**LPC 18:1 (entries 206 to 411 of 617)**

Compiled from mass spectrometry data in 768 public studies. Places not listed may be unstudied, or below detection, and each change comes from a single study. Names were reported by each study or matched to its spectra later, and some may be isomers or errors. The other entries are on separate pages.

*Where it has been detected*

  MT-4 cells (Homo sapiens) — 1 study
  myometrium (Homo sapiens) — 1 study
  colorectal tumor (Homo sapiens) — 1 study
  carotid atherosclerotic plaque (Homo sapiens) — 1 study
  NCI-H28 cells (Homo sapiens) — 1 study
  nasal lavage fluid (Homo sapiens) — 1 study
  bronchoalveolar lavage fluid (Homo sapiens with Mycoplasma pneumoniae) — 1 study
  iPSC-derived neural cells (Homo sapiens) — 1 study
  aortic valve (Homo sapiens) — 1 study
  HEK293T cells (Homo sapiens) — 1 study
  vagina (Homo sapiens) — 1 study
  skeletal muscle (Homo sapiens) — 1 study
  iPSC-derived brain organoids (Homo sapiens) — 1 study
  heart left ventricle (Homo sapiens) — 1 study
  colostrum (Homo sapiens) — 1 study
  HK-2 cells (Homo sapiens) — 1 study
  neuroblastoma PDX-derived organoid cells (Homo sapiens) — 1 study
  breast cancer xenograft (Homo sapiens with Mus musculus) — 1 study
  breast cancer xenograft (Homo sapiens with Mus musculus with Gallus gallus) — 1 study
  LIM1215 cells (Homo sapiens) — 1 study
  endometrial cancer cells (Homo sapiens) — 1 study
  stomach (Homo sapiens) — 1 study
  diabetic foot ulcer (Homo sapiens with Staphylococcus aureus) — 1 study
  platelets (Homo sapiens) — 1 study
  THLE-2 cells (Homo sapiens) — 1 study
  NCI-H460 cells (Homo sapiens) — 1 study
  HEC-1-B cells (Homo sapiens) — 1 study
  left atrial appendage (Homo sapiens) — 1 study
  SK-OV-3 cells (Homo sapiens) — 1 study
  nasal mucosa (Homo sapiens) — 1 study
  adipose tissue (Homo sapiens) — 1 study
  skin fibroblasts (Homo sapiens) — 1 study
  seminal plasma (Homo sapiens) — 1 study
  N/TERT-1 cells (Homo sapiens) — 1 study
  A549 cells (Homo sapiens with Alphainfluenzavirus influenzae) — 1 study
  786-O xenograft tumor (Homo sapiens with Mus musculus) — 1 study
  glioma cells (Homo sapiens) — 1 study
  kidney (Homo sapiens) — 1 study
  vitreous humor (Homo sapiens) — 1 study
  biliary organoids (Homo sapiens) — 1 study
  cortical organoids (Homo sapiens) — 1 study
  podocytes (Homo sapiens) — 1 study
  gastric cancer cell lines (Homo sapiens) — 1 study
  AGS cells (Homo sapiens with Helicobacter pylori) — 1 study
  AGS cells (Homo sapiens with Helicobacter pylori with Latilactobacillus sakei) — 1 study
  corneal epithelial cells (Homo sapiens) — 1 study
  corneal epithelial cells (Homo sapiens with Panax notoginseng) — 1 study
  A2780/DDP cells (Homo sapiens) — 1 study
  breast (Homo sapiens) — 1 study
  Ramos cells (Homo sapiens) — 1 study
  PC-3M cells (Homo sapiens) — 1 study
  lung (Homo sapiens) — 1 study
  skin (Homo sapiens) — 1 study
  patient-derived xenograft tumor (Homo sapiens with Mus musculus) — 1 study
  breast tumor (Homo sapiens) — 1 study
  meconium (Homo sapiens) — 1 study
  leukocytes (Homo sapiens) — 1 study
  HepaRG cells (Homo sapiens) — 1 study
  hepatocytes (Homo sapiens) — 1 study
  blood plasma (Homo sapiens with Trypanosoma brucei) — 1 study
  gingiva (Homo sapiens) — 1 study
  oropharynx (Homo sapiens) — 1 study
  uterine fluid (Homo sapiens) — 1 study
  meningioma (Homo sapiens) — 1 study
  blood plasma (Homo sapiens with Plasmodium falciparum) — 1 study
  MCF-7 cells (Homo sapiens) — 1 study
  MDA-MB-231 cells (Homo sapiens) — 1 study
  activated T cells (Homo sapiens) — 1 study
  pancreatic islets (Homo sapiens) — 1 study
  esophageal squamous cell carcinoma cells (Homo sapiens) — 1 study
  glioblastoma xenograft (Homo sapiens with Mus musculus) — 1 study
  brain organoids (Homo sapiens) — 1 study
  nasal mucus (Homo sapiens) — 1 study
  H9 embryonic stem cells (Homo sapiens) — 1 study
  regulatory T cells (Homo sapiens) — 1 study
  colorectum (Homo sapiens) — 1 study
  OVCAR-8 cells (Homo sapiens) — 1 study
  786-O cells (Homo sapiens) — 1 study
  follicular fluid (Homo sapiens) — 1 study
  cerebral cortex (Homo sapiens) — 1 study
  corpus callosum (Homo sapiens) — 1 study
  PANC-1 cells (Homo sapiens) — 1 study
  SW1990 cells (Homo sapiens) — 1 study
  pancreas (Homo sapiens) — 1 study
  Panc 10.05 cells (Homo sapiens) — 1 study
  ISE6 cells (Ixodes scapularis) — 1 study
  ISE6 cells (Ixodes scapularis with Anaplasma phagocytophilum) — 1 study
  ISE6 cells (Ixodes scapularis with Borrelia burgdorferi) — 1 study
  ISE6 cells (Ixodes scapularis with Rickettsia buchneri) — 1 study
  leaf (Kandelia obovata) — 1 study
  intestinal contents (Larimichthys crocea) — 1 study
  shoot (Lavandula angustifolia) — 1 study
  promastigotes (Leishmania donovani) — 1 study
  hemolymph plasma (Litopenaeus vannamei with Vibrio parahaemolyticus) — 1 study
  bud (Lycium barbarum) — 1 study
  anterior insular cortex (Macaca fascicularis) — 1 study
  parietal cortex (Macaca fascicularis) — 1 study
  primary visual cortex (Macaca fascicularis) — 1 study
  colon (Macaca fascicularis) — 1 study
  blood plasma (Macaca fascicularis with Plasmodium knowlesi) — 1 study
  bone marrow plasma (Macaca fascicularis with Plasmodium knowlesi) — 1 study
  blood plasma (Macaca mulatta with Plasmodium coatneyi) — 1 study
  bone marrow plasma (Macaca mulatta with Plasmodium knowlesi) — 1 study
  hemolymph (Macrobrachium rosenbergii) — 1 study
  hepatopancreas (Macrobrachium rosenbergii) — 1 study
  flower bud (Malus domestica) — 1 study
  leaf (Medicago sativa) — 1 study
  intestinal contents (Micropterus salmoides) — 1 study
  bone marrow mesenchymal stromal cells (Mus musculus) — 1 study
  glioblastoma (Mus musculus) — 1 study
  cecal contents (Mus musculus with Clostridioides difficile) — 1 study
  bone marrow-derived dendritic cells (Mus musculus) — 1 study
  duodenal contents (Mus musculus) — 1 study
  jejunal contents (Mus musculus) — 1 study
  ileal contents (Mus musculus) — 1 study
  enthesis interstitial fluid (Mus musculus) — 1 study
  EO771 cells (Mus musculus) — 1 study
  cancer-associated adipocytes (Mus musculus) — 1 study
  sperm (Mus musculus) — 1 study
  hematopoietic stem cells (Mus musculus) — 1 study
  testis (Mus musculus) — 1 study
  oral squamous cell carcinoma (Mus musculus) — 1 study
  femur (Mus musculus) — 1 study
  heart left ventricle (Mus musculus) — 1 study
  group 2 innate lymphoid cells (Mus musculus) — 1 study
  feces (Mus musculus with Rhizopus microsporus) — 1 study
  hepatocellular carcinoma (Mus musculus) — 1 study
  jejunum (Mus musculus) — 1 study
  BV-2 cells (Mus musculus) — 1 study
  skin wound (Mus musculus) — 1 study
  feces (Mus musculus with Limosilactobacillus fermentum) — 1 study
  spleen B cells (Mus musculus) — 1 study
  4T1 tumor (Mus musculus) — 1 study
  skin (Mus musculus) — 1 study
  tear fluid (Mus musculus) — 1 study
  KPC cells (Mus musculus) — 1 study
  MSIE cells (Mus musculus) — 1 study
  feces (Mus musculus with Saccharomyces boulardii) — 1 study
  MC3T3-E1 cells (Mus musculus) — 1 study
  intestine (Mus musculus) — 1 study
  hepatocytes (Mus musculus) — 1 study
  left ventricle (Mus musculus) — 1 study
  milk (Mus musculus) — 1 study
  liver tumor (Mus musculus) — 1 study
  CD4+ T cells (Mus musculus) — 1 study
  colorectal tumor (Mus musculus) — 1 study
  colon contents (Mus musculus with Toxoplasma gondii) — 1 study
  subcutaneous adipose tissue (Mus musculus) — 1 study
  renal proximal tubule cells (Mus musculus) — 1 study
  colonic contents (Mus musculus) — 1 study
  gut contents (Mus musculus) — 1 study
  intestinal contents (Mus musculus with Escherichia coli) — 1 study
  stomach (Mus musculus) — 1 study
  inner ear (Mus musculus) — 1 study
  NIH-3T3 cells (Mus musculus) — 1 study
  lens (Mus musculus) — 1 study
  lens fiber cells (Mus musculus) — 1 study
  epididymal white adipose tissue (Mus musculus) — 1 study
  skeletal muscle (Mus musculus) — 1 study
  visceral white adipose tissue (Mus musculus) — 1 study
  embryonic stem cells (Mus musculus) — 1 study
  prostate (Mus musculus) — 1 study
  placenta (Mus musculus) — 1 study
  fetal serum (Mus musculus) — 1 study
  brown adipose tissue (Mus musculus) — 1 study
  megakaryocytes (Mus musculus) — 1 study
  macrophages (Mus musculus) — 1 study
  blood serum (Mus musculus with Babesia microti) — 1 study
  colon contents (Mus musculus with Trichinella spiralis) — 1 study
  articular cartilage (Mus musculus) — 1 study
  bone marrow stromal cells (Mus musculus) — 1 study
  bone marrow monocytes (Mus musculus) — 1 study
  ovary (Mytilus edulis) — 1 study
  testis (Mytilus edulis) — 1 study
  leaf (Nicotiana tabacum with Bacillus velezensis) — 1 study
  leaf (Nicotiana tabacum) — 1 study
  root (Nicotiana tabacum) — 1 study
  longissimus dorsi muscle (Oryctolagus cuniculus) — 1 study
  abdominal aorta (Oryctolagus cuniculus) — 1 study
  seed (Oryza sativa) — 1 study
  leaf (Osmanthus fragrans) — 1 study
  blood plasma (Ovis aries) — 1 study
  colonic contents (Ovis aries) — 1 study
  skeletal muscle satellite cells (Ovis aries) — 1 study
  rumen contents (Ovis aries) — 1 study
  milk (Ovis aries) — 1 study
  root (Paeonia lactiflora) — 1 study
  left ventricle (Papio anubis) — 1 study
  rhizome (Paris polyphylla) — 1 study
  mycelium (Penicillium italicum) — 1 study
  mycelium (Pholiota adiposa) — 1 study
  leaf (Piper sarmentosum) — 1 study
  flower (Piper sarmentosum) — 1 study
  fruit (Piper sarmentosum) — 1 study
  root (Piper sarmentosum) — 1 study
  stem (Piper sarmentosum) — 1 study
  leaf (Populus deltoides) — 1 study
  phloem (Populus deltoides) — 1 study
  brain (Rattus norvegicus) — 1 study
  colon (Rattus norvegicus) — 1 study
  kidney (Rattus norvegicus) — 1 study
  myocardium (Rattus norvegicus) — 1 study
  trigeminal nucleus caudalis (Rattus norvegicus) — 1 study
  left ventricle (Rattus norvegicus) — 1 study
  hippocampus (Rattus norvegicus) — 1 study
  CTX TNA2 cells (Rattus norvegicus) — 1 study